# Polar metabolites in rosette leaves of soil-grown Arabidopsis thaliana Col-0 without added salt

Arabidopsis thaliana Col-0 plants were grown in potting soil in a greenhouse and irrigated with dilute Hoagland-type nutrient solution with no added sodium chloride. These are the untreated controls of a salt-acclimation experiment. Rosette leaves were extracted with hot methanol/chloroform, and the water-soluble fraction was derivatized and profiled by gas chromatography–time-of-flight mass spectrometry.

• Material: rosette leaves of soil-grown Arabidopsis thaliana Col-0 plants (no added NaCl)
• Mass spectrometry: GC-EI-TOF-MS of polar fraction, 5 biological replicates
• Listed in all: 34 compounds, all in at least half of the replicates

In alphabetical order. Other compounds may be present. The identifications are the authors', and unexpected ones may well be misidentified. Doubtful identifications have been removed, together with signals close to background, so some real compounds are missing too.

• Aspartic acid
• cis-Aconitic acid
• Citric acid
• Dehydroascorbic acid
• Erythronic acid
• Ethanolamine
• Fructose
• Fumaric acid
• GABA
• Galactinol
• Galactose
• Glucose
• Glutamic acid
• Glyceric acid
• Glycerol
• Glycine
• Glycolic acid
• Malic acid
• myo-Inositol
• Nicotinic acid
• Palmitic acid
• Phenylalanine
• Phosphate
• Proline
• Putrescine
• Raffinose
• Spermidine
• Stearic acid
• Succinic acid
• Sucrose
• Threonic acid
• Threonine
• Trehalose
• Valine

The detected compounds span central leaf metabolism: sugars such as sucrose, glucose and fructose, the tricarboxylic acid cycle intermediates citrate, cis-aconitate, succinate, fumarate and malate, amino acids, and the polyamines putrescine and spermidine. Galactinol and raffinose, intermediates of the raffinose family oligosaccharide pathway, are also detected. Phosphate measured this way may partly come from breakdown of phosphorylated compounds during sample preparation.